**Lys-Gln**

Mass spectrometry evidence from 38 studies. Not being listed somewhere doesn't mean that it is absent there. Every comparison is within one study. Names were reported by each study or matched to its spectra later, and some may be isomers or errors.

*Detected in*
feces (Homo sapiens) | 6 studies
feces (Mus musculus) | 6 studies
intestinal contents (Larimichthys crocea) | 2 studies
intestinal contents (Mus musculus) | 2 studies
intestinal contents (Acrossocheilus fasciatus) | 1 study
fruiting body (Auricularia heimuer) | 1 study
midgut (Bombyx mori) | 1 study
whole larva (Bombyx mori) | 1 study
hindgut (Cyprinus carpio) | 1 study
hindgut (Cyprinus carpio with Aeromonas hydrophila) | 1 study
intestinal contents (Cyprinus carpio) | 1 study
brain (Eleutheronema tetradactylum) | 1 study
intestine (Eleutheronema tetradactylum) | 1 study
liver (Eleutheronema tetradactylum) | 1 study
cecal contents (Gallus gallus) | 1 study
jejunal contents (Gallus gallus) | 1 study
colorectal tumor (Homo sapiens) | 1 study
stomach (Homo sapiens) | 1 study
left atrial appendage (Homo sapiens) | 1 study
seminal plasma (Homo sapiens) | 1 study
sperm (Mus musculus) | 1 study
feces (Mus musculus with Rhizopus microsporus) | 1 study
tumor-associated macrophages (Mus musculus) | 1 study
liver (Mus musculus) | 1 study
gut contents (Mus musculus) | 1 study
intestinal contents (Mus musculus with Escherichia coli) | 1 study
NIH-3T3 cells (Mus musculus) | 1 study
colon contents (Mus musculus) | 1 study
longissimus dorsi muscle (Ovis aries) | 1 study
intestine (Seriola dumerili) | 1 study
liver (Silurus meridionalis) | 1 study
pasture forage (microbial community) | 1 study

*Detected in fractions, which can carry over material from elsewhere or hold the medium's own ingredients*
cultured cells, culture medium (Rhizopus microsporus) | 1 study
cultured cells, extracellular vesicles (Shewanella oneidensis) | 1 study

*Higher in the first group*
high-fat diet vs control diet, in feces of mice: 3.6x (n=3)
gonadotropin-treated idiopathic hypogonadotropic hypogonadism vs healthy, in seminal plasma of men: 1.6x (n=13)

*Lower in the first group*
Hypsizygus marmoreus vs none, both on a high-fat diet, in feces of mice: 2.7x (n=5)